## Metabolites detected in mouse liver on a control diet (negative-ion LC-MS)

Livers were collected from Klb-floxed mice without Cre recombinase after 17 weeks on a control diet. These mice serve as the wild-type comparison for a hepatocyte-specific knockout of β-Klotho, the co-receptor that hepatocytes need to respond to the endocrine growth factors FGF21 and FGF15/19. Metabolites were extracted in aqueous methanol and surveyed by untargeted reversed-phase LC-MS in negative ion mode, with names assigned by database matching.

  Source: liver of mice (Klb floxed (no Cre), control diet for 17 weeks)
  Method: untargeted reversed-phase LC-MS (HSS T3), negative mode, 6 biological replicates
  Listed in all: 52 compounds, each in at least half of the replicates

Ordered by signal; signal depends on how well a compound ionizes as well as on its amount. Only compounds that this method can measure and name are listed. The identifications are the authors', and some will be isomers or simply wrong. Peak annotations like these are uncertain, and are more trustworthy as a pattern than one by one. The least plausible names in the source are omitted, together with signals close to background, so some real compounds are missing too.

Tauro-alpha-muricholic acid; Malic acid; alpha-Muricholic acid; Taurine; Hypoxanthine; Phosphate; Glutamic acid; N-Acetylneuraminic acid; Aspartic acid; Myristoleic acid; Uracil; Threonine; Myristic acid; Pantothenic acid; Succinic acid; Glucose 1-phosphate; PE P-16:0_20:4; 2-Aminoadipic acid; Deoxyguanosine; 2-Methylbutyrylglycine; Lauric acid.
12,13-EpOME; Histidine; Glycerophosphoric acid; Palmitoleic acid; ADP; Ribose 5-phosphate; 3-Phosphoglyceric acid; FAD; Hyodeoxycholic acid; PG 34:1; Indoxyl sulfate; PE P-18:0_20:4; Xanthine; Riboflavin; UDP-N-acetylglucosamine; Urocanic acid; PC 18:2_18:2; PC P-16:0_18:1; Allantoin; Leucine; PE 38:4.
Glucosamine 6-phosphate; N6-Acetyllysine; PE 34:1; ADMA; Deoxyuridine; Deoxyinosine; cis-Aconitic acid; 4-Pyridoxic acid; FA 20:4;O; S-Lactoylglutathione.

Taurine-conjugated and free muricholic acids, which are bile acids characteristic of mice, rank near the top together with taurine and malic acid. The ranking reflects ion signal, which depends heavily on how readily each compound ionizes, so it does not directly compare amounts between compounds.